Metabolites detected in mock-infiltrated rosette leaves of Arabidopsis thaliana Col-0

Three rosette leaves of four- to five-week-old Arabidopsis thaliana Col-0 plants were infiltrated with 10 mM MgCl2, the buffer used to deliver bacteria in the infection experiments. The leaves were harvested 48 hours later. This mock treatment is the reference for inoculated leaves. Methanol–water extracts were profiled by reverse-phase liquid chromatography–mass spectrometry in positive and negative ion modes.

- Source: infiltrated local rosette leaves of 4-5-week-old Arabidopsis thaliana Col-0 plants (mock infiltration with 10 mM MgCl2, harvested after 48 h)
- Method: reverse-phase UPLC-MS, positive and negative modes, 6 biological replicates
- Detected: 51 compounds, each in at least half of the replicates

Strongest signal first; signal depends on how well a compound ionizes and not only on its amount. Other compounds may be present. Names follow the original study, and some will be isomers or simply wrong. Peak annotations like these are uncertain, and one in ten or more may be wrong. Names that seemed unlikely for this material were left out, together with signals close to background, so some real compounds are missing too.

- 8-Methylsulfinyloctyl isothiocyanate
- Glutamine
- Glutamic acid
- Arginine
- Agmatine
- Glycerophosphocholine
- Asparagine
- Adenosine
- Aspartic acid
- Nicotianamine
- Sinapic acid
- Citrulline
- Threonine
- Proline
- Leucine
- Cytidine
- 12-OPDA
- Valine
- Phytosphingosine
- Phenylalanine
- Glucose 6-phosphate
- Glutathione disulfide
- 1,2-Di-O-sinapoyl-beta-D-glucose
- AMP
- 2-Aminoadipic acid
- Glycerophosphoglycerol
- Allantoic acid
- 1-O-Sinapoyl-beta-D-glucose
- Galactosylglycerol
- Lysine
- Methionine sulfoxide
- Pyroglutamic acid
- Gly-Pro
- LPC 18:3
- Histidine
- 1-(Malonylamino)cyclopropanecarboxylic acid
- LPC 16:0
- Methionine
- Ferulic acid
- Pantothenic acid
- Ala-Pro
- Guanine
- Pyridoxal
- Indole-3-acetic acid
- Citric acid
- 1-O-Indol-3-ylacetyl-beta-D-glucose
- DG 18:3_18:3
- Coniferaldehyde glucoside
- 4-Aminobenzoic acid
- Scopoletin
- LPC 18:1

8-Methylsulfinyloctyl isothiocyanate leads the list. Isothiocyanates of this kind form from methionine-derived aliphatic glucosinolates, the defence compounds of the cabbage family, when tissue is disrupted. Next come the amino acids glutamine, glutamic acid and arginine, together with agmatine. Ion intensities depend on how well each compound ionizes, so rank order is only a rough guide to amount.